**Linolenoyl ethanolamide**

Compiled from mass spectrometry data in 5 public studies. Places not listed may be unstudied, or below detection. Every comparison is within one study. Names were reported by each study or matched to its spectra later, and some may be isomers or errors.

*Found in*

  feces (Homo sapiens) — 3 studies
  cecal contents (Mus musculus) — 1 study
  leaf (Vitis vinifera) — 1 study